## Dimethylallyl pyrophosphate

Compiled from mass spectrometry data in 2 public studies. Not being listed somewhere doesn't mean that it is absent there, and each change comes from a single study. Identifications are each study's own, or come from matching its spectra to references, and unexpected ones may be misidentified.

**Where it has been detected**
- cultured cells (Escherichia coli) [1 study]
- leaf (Solanum habrochaites) [1 study]
- glandular trichome (Solanum habrochaites) [1 study]
- leaf (Solanum lycopersicum) [1 study]
- glandular trichome (Solanum lycopersicum) [1 study]